## Small molecules in the colon of untreated mice, positive-ion LC-MS

Whole colon tissue from untreated control mice, part of a study of dextran sulfate sodium (DSS) colitis and its treatment with germacrone, was extracted in methanol–water. The extract was profiled by untargeted reversed-phase LC-MS in positive ion mode, which favours amines, amino acids, peptides and lipid amides. The colon contains gut contents, so microbial and dietary metabolites are expected alongside host ones.

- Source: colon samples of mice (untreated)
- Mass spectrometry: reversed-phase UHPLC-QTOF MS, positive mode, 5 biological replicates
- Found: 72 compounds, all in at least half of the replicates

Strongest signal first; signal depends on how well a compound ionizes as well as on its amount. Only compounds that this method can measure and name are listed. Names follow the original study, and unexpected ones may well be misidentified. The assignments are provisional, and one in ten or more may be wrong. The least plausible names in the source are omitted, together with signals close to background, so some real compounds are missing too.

rank	name
1	Linoleamide
2	Leucine
3	LPE P-16:0
4	Proline
5	Tryptophan
6	Palmitoleamide
7	LPC 18:0
8	Linoleoyl ethanolamide
9	gamma-Glu-Ile
10	MG 18:2
11	Glu-Ile
12	LPE 18:0
13	Thymine
14	Valine
15	Imidazolepropionic acid
16	Lysine
17	Sphingosine
18	N-Acetylneuraminic acid
19	Leu-Pro
20	Alanine
21	Spermidine
22	Ile-Gly
23	Taurodeoxycholic acid
24	gamma-Glu-Val
25	Leu-Val
26	Leu-Leu
27	Phe-Pro
28	CAR 12:0
29	Carnitine
30	Pro-Val
31	MG 20:4
32	Ile-Glu
33	Creatine
34	Indole-3-acetic acid
35	Taurocholic acid
36	N1-Acetylspermidine
37	Glutamine
38	Gln-Ile
39	Phe-Phe
40	Thr-Pro
41	Pro-Pro
42	Thiamine
43	Lys-Gly
44	12,13-DiHOME
45	4-Hydroxyproline
46	Ile-Trp
47	Spermine
48	N6-Acetyllysine
49	Lys-Leu
50	Pro-Phe
51	Deoxyadenosine
52	N-Acetylcadaverine
53	Val-Lys
54	Trp-Leu
55	Histidine
56	Equol
57	MG 18:1
58	Trp-Phe
59	Pro-His
60	Deoxyguanosine
61	N-Acetylarginine
62	Tyr-Gly
63	Pro-Ala
64	Lys-Pro
65	Ile-Ala
66	4-Guanidinobutanoic acid
67	Cytidine
68	Tyr-Ile
69	O-Desmethylangolensin
70	N1-Methyl-2-pyridone-5-carboxamide
71	Phe-Arg
72	Gly-Met

Linoleamide, a primary fatty acid amide, heads the list; such amides ionize very efficiently in positive mode, so a high intensity need not mean a high amount. Microbial products such as imidazolepropionic acid and equol point to bacterial activity in the colon contents.